Title: Ferulylglycine

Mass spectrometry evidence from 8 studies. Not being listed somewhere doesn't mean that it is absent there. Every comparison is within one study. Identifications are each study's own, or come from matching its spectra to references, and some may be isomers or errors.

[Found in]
- urine (Homo sapiens) | 2 studies
- blood serum (Homo sapiens) | 2 studies
- meconium (Homo sapiens) | 1 study
- feces (Homo sapiens) | 1 study
- blood serum (Sus scrofa) | 1 study

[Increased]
- antibiotic treatment vs untreated — feces of female C57BL/6J mice — quantified only in antibiotics (n=8)